# TG 16:0_28:2

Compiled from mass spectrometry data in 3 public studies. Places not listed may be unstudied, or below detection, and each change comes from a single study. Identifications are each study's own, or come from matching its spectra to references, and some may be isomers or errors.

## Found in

• blood serum (Homo sapiens): 1 study
• blood plasma (Homo sapiens): 1 study
• breast cancer cell lines (Homo sapiens): 1 study